**Nicotianoside Xd**

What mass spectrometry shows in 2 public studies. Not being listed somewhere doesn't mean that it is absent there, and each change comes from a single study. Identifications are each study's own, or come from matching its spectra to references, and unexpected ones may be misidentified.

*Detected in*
- shoot (Nicotiana attenuata)	1 study
- leaf (Nicotiana attenuata)	1 study
- shoot (Nicotiana tabacum)	1 study

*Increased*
- leaves of 42-day-old elongated Nicotiana attenuata plants; UGT91T1 silencing vs wild type: 18× (n=5)